== alpha-Tocopherol acetate ==

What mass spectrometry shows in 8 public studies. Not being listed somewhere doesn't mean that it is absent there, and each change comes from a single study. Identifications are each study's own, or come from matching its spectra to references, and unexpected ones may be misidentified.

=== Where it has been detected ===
cecal contents (Mus musculus) — 2 studies
feces (Mus musculus) — 2 studies
feces (Felis catus) — 1 study
feces (Homo sapiens) — 1 study
intestinal contents (Salmo salar) — 1 study
cecal content (Sus scrofa) — 1 study

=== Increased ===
feces of female C57BL/6J mice | antibiotic treatment vs untreated | 2.3x (n=8)

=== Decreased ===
feces of pet cats | alimentary small cell lymphoma vs healthy | 2.9x (n=11)